Title: Metabolites identified in human plasma during pregnancy by untargeted LC-MS/MS

Blood plasma was collected from pregnant women in early, middle and late gestation, some after natural conception and some after assisted reproductive technology. Small molecules were extracted with methanol and identified by matching retention index, accurate mass and MS/MS spectra against a library of authenticated standards. The names listed here are pooled across all women and time points.

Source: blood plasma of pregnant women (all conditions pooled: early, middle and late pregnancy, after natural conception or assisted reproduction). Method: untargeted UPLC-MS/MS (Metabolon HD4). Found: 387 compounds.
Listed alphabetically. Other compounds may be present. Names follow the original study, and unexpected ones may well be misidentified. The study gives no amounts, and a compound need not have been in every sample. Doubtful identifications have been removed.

• 1,2,3-Benzenetriol sulfate
• 1,5-Anhydroglucitol
• 1-Methyl-5-imidazolelactic acid
• 1-Methylhistidine
• 1-Methyluric acid
• 1-Methylxanthine
• 11beta-Hydroxyandrosterone 3-glucuronide
• 13-HODE
• 16alpha-Hydroxy-DHEA 3-sulfate
• 17alpha-Hydroxypregnanolone glucuronide
• 17alpha-Hydroxypregnenolone 3-sulfate
• 2'-O-Methyluridine
• 2,3-Dihydroxybutyric acid
• 2,3-Dihydroxyisovaleric acid
• 2,6-Dihydroxybenzoic acid
• 2-Aminobutyric acid
• 2-Aminooctanoic acid
• 2-Aminophenol sulfate
• 2-Hydroxy-3-methylbutyric acid
• 2-Hydroxy-3-methylpentanoic acid
• 2-Hydroxy-4-(methylthio)butanoic acid
• 2-Hydroxybutyric acid or 2-Hydroxyisobutyric acid
• 2-Hydroxycaproic acid
• 2-Hydroxydecanedioic acid
• 2-Hydroxyeicosanoic acid
• 2-Hydroxyheptanoic acid
• 2-Hydroxyisocaproic acid
• 2-Hydroxylauric acid
• 2-Hydroxyoctanoic acid
• 2-Hydroxyphenylacetic acid
• 2-Keto-3-deoxygluconic acid
• 2-O-Methylascorbic acid
• 2-Oxobutanoic acid
• 2-Oxoglutaramic acid
• 2-Oxoglutaric acid
• 2-Oxooctanoic acid
• 21-Hydroxypregnenolone disulfate
• 21-Hydroxypregnenolone monosulfate
• 3,4-Dihydroxybutyric acid
• 3,4-Methyleneheptanoic acid
• 3-(3-Amino-3-carboxypropyl)uridine
• 3-(3-Hydroxyphenyl)propanoic acid
• 3-Hydroxy-2-ethylpropionic acid
• 3-Hydroxybutyric acid
• 3-Hydroxyhippuric acid
• 3-Hydroxyisobutyric acid
• 3-Hydroxyisovaleric acid
• 3-Hydroxystearic acid
• 3-Indoleglyoxylic acid
• 3-Methoxycatechol sulfate
• 3-Methyl-2-oxobutanoic acid
• 3-Methyl-2-oxovaleric acid
• 3-Methylglutaconic acid
• 3-Methylhistidine
• 3beta,7alpha-Dihydroxy-5-cholestenoic acid
• 3beta-Hydroxy-5-cholestenoic acid
• 4-Acetamidobutanoic acid
• 4-Acetylphenol sulfate
• 4-Allylphenol sulfate
• 4-Allylpyrocatechol sulfate
• 4-Ethylcatechol sulfate
• 4-Ethylphenyl sulfate
• 4-Hydroxybenzaldehyde
• 4-Hydroxyhippuric acid
• 4-Hydroxyphenylacetic acid
• 4-Hydroxyphenylacetylglutamine
• 4-Hydroxyphenyllactic acid
• 4-Hydroxyphenylpyruvic acid
• 4-Methoxyphenol sulfate
• 4-Methylcatechol sulfate
• 4-Methylguaiacol sulfate
• 4-Pyridoxic acid
• 4-Vinylcatechol sulfate
• 4-Vinylphenol sulfate
• 5-Hydroxyhexanoic acid
• 5-Methyluridine
• 5alpha-Androstan-3alpha,17alpha-diol monosulfate
• 5alpha-Androstan-3alpha,17beta-diol monosulfate
• 5alpha-Androstane-3alpha,17beta-diol disulfate
• 5alpha-Androstane-3beta,17alpha-diol disulfate
• 5alpha-Androstane-3beta,17beta-diol disulfate
• 5alpha-Pregnan-3beta,20beta-diol monosulfate
• 5alpha-Pregnane-3beta,20alpha-diol disulfate
• 5alpha-Pregnane-3beta,20alpha-diol monosulfate
• 5alpha-Pregnane-diol disulfate
• 6-Bromotryptophan
• 6-Hydroxyindole sulfate
• 6-Oxopiperidine-2-carboxylic acid
• 7alpha-Hydroxy-3-oxo-4-cholestenoic acid
• 8-Methoxykynurenic acid
• 9,10-DiHOME
• 9-Hydroxystearic acid
• Acisoga
• Aconitic acid
• Allantoin
• Androstenediol disulfate
• Androstenediol monosulfate
• Androsteroid monosulfate C19H28O6S
• Androsterone glucuronide
• Androsterone sulfate
• Arabitol or Xylitol
• Arabonic acid or Xylonic acid
• Arachidic acid
• Ascorbic acid 2-sulfate
• Ascorbic acid 3-sulfate
• Azelaic acid
• Benzoic acid
• beta-Citrylglutamic acid
• Butyric acid
• C-Glycosyltryptophan
• Capric acid
• Caproic acid
• Caprylic acid
• Catechol sulfate
• Cholenic acid
• Cholesterol sulfate
• Cholic acid
• Cinnamoylglycine
• cis-3,4-Methyleneheptanoic acid
• cis-3,4-Methyleneheptanoylglycine
• Citric acid
• CMPF
• Corticosterone
• Cortisol
• Cortisone
• Cortolone glucuronide
• Daidzein sulfate
• Decadienedioic acid
• Dehydroepiandrosterone sulfate
• delta-CEHC
• Deoxycholic acid
• Deoxycholic acid glucuronide
• Deoxycholic acid sulfate
• Deoxyuridine
• Desaminotyrosine
• Dihydrocaffeic acid sulfate
• Dihydroferulic acid
• Dihydroorotic acid
• Dihydrothymine
• Dihydrouracil
• Dihydrouridine
• Docosanedioic acid
• Dodecanedioic acid
• Dopamine 3-O-sulfate
• Eicosanedioic acid
• Epiandrosterone sulfate
• Erythritol
• Erythronic acid
• Estriol 3-sulfate
• Estrone sulfate
• Ethyl beta-D-glucopyranoside
• Ethylmalonic acid
• Etiocholanolone glucuronide
• FA 10:0;O
• FA 10:1
• FA 12:0;O
• FA 12:1
• FA 12:1;DC
• FA 12:2
• FA 14:0;O
• FA 14:1
• FA 14:2
• FA 16:0;O
• FA 16:1
• FA 16:1;DC
• FA 16:2
• FA 17:1
• FA 18:0;O
• FA 18:1
• FA 18:1;O2
• FA 18:2
• FA 18:3
• FA 18:4
• FA 19:1
• FA 20:1
• FA 20:1;DC
• FA 20:2
• FA 20:3
• FA 20:4
• FA 20:5
• FA 22:1
• FA 22:2
• FA 22:3
• FA 22:5
• FA 22:6
• FA 24:6
• FA 6:0;O
• FA 7:1;DC
• FA 8:0;O
• FAD
• Fumaric acid
• gamma-CEHC
• gamma-CEHC glucuronide
• gamma-Glu-Ile
• gamma-Glu-Trp
• Gluconic acid
• Glucose
• Glucuronic acid
• Glutaric acid
• Glyceric acid
• Glycerol
• Glycine conjugate of C10H14O2
• Glycochenodeoxycholic acid
• Glycochenodeoxycholic acid 3-sulfate
• Glycochenodeoxycholic acid glucuronide
• Glycocholenic acid sulfate
• Glycocholic acid
• Glycodeoxycholic acid 3-sulfate
• Glycodeoxycholic acid glucuronide
• Glycohyocholic acid
• Glycomuricholic acid
• Glycoursodeoxycholic acid
• Glycoursodeoxycholic acid sulfate
• Guaiacol sulfate
• Guanidoacetic acid
• Heptadecanoic acid
• Heptanoic acid
• Hexadecanedioic acid
• Hexanoylglutamine
• Hippuric acid
• Histidine
• Homogentisic acid
• Hydantoin-5-propionic acid
• Hydrocinnamic acid
• Hydroxy-CMPF
• Hypoxanthine
• Ile-Gly
• Indole-3-acetic acid
• Indole-3-carboxylic acid
• Indole-3-propionic acid
• Indolelactic acid
• Indoxyl sulfate
• Inosine
• Isocaproic acid
• Isoursodeoxycholic acid
• Isoursodeoxycholic acid sulfate
• Isovaleric acid
• Ketoleucine
• Kynurenic acid
• Lactic acid
• Lauric acid
• Lithocholic acid sulfate
• LPA 16:0
• LPA 18:2
• LPA 20:4
• LPC 16:0
• LPC 16:1
• LPE 18:0
• LPG 16:0
• LPG 18:2
• LPI 16:0
• LPI 18:0
• LPI 18:1
• LPI 18:2
• LPI 20:4
• Malic acid
• Maltose
• Mannonic acid
• Mannose
• Methyl 4-hydroxybenzoate sulfate
• Methyl glucopyranoside
• Methyl palmitate
• Methylsuccinic acid
• MG 18:1
• MG 18:2
• myo-Inositol
• Myristic acid
• N-Acetyl-2-aminooctanoic acid
• N-Acetyl-beta-alanine
• N-Acetylalanine
• N-Acetylalliin
• N-Acetylaspartic acid
• N-Acetylcarnosine
• N-Acetylglutamic acid
• N-Acetylglutamine
• N-Acetylhistidine
• N-Acetylleucine
• N-Acetylmethionine
• N-Acetylphenylalanine
• N-Acetylserine
• N-Acetyltaurine
• N-Acetylthreonine
• N-Acetyltryptophan
• N-Acetyltyrosine
• N-Acetylvaline
• N-Formylanthranilic acid
• N-Formylmethionine
• N-Formylphenylalanine
• N-Lactoyl-phenylalanine
• N-Lactoylvaline
• N-Linoleoyltaurine
• N-Oleoyl serine
• N-Oleoyl taurine
• N-Palmitoylglycine
• N1-Methyl-2-pyridone-5-carboxamide
• N4-Acetylcytidine
• N5-Acetylornithine
• N6-Acetyllysine
• N6-Carbamoylthreonyladenosine
• Nonadecanoic acid
• Nonanoic acid
• O-Acetylhomoserine
• O-Sulfotyrosine
• Octadecadienedioic acid
• Octadecanedioic acid
• Octadecenedioic acid
• Oleoyl ethanolamide
• Orotic acid
• Orotidine
• Oxalic acid
• p-Cresol glucuronide
• p-Cresol sulfate
• Palmitic acid
• Palmitoylethanolamide
• Pantothenic acid
• Pentadecanoic acid
• Pentonic acid
• Perfluorohexanesulfonic acid
• Perfluorooctanesulfonic acid
• Perfluorooctanoic acid
• PG 36:1
• Phe-Hyp
• Phenol sulfate
• Phenylacetylglutamine
• Phenyllactic acid
• Phenylpyruvic acid
• Phytanic acid
• PI 34:1
• PI 34:2
• PI 36:4
• Picolinoylglycine
• Pipecolic acid
• Piperine metabolite C16H19NO3 sulfate
• Piperine metabolite C17H21NO3 glucuronide
• Pregnanediol 3-O-glucuronide
• Pregnanolone sulfate or Allopregnanolone sulfate
• Pregnenediol sulfate
• Pregnenetriol disulfate
• Pregnenetriol sulfate
• Pregnenolone sulfate
• Propylparaben
• Pseudouridine
• Pyroglutamic acid
• Pyruvic acid
• Quinic acid
• Ribitol
• Ribonic acid
• Ribulonic acid or Xylulonic acid
• S-Methylcysteine
• Salicylic acid
• Salicyluric acid
• Sebacic acid
• Stearic acid
• Suberic acid
• Succinic acid
• Sulfate
• Sulfolithocholylglycine
• Tartronic acid
• Taurochenodeoxycholic acid
• Taurochenodeoxycholic acid 3-sulfate
• Taurocholenate sulfate
• Taurocholic acid
• Taurodeoxycholic acid
• Taurodeoxycholic acid 3-sulfate
• Taurolithocholic acid 3-sulfate
• Tauromuricholic acid
• Tetradecadienedioic acid
• Tetradecanedioic acid
• Tetrahydrocortisol glucuronide
• Tetrahydrocortisone glucuronide
• Threonic acid
• Thyroxine
• trans-2-Hexenoylglycine
• Tridecenedioic acid
• Tyrosine
• Undecanedioic acid
• Undecanoic acid
• Undecylenic acid
• Uracil
• Uric acid
• Uridine
• Ursodeoxycholic acid
• Val-Gly
• Vanillactic acid
• Vanillylmandelic acid
• Xanthine
• Xanthurenic acid

Pregnancy-associated steroid conjugates are prominent, including estriol 3-sulfate, estrone sulfate, pregnanediol 3-O-glucuronide, pregnenolone sulfate and several sulfated pregnane and androstane diols. Exogenous compounds also appear, such as perfluorinated chemicals (PFOS, PFOA, PFHxS), propylparaben, piperine metabolites and sulfated dietary polyphenol metabolites. The list favours acids and sulfate or glucuronide conjugates, so it is not a full inventory of plasma.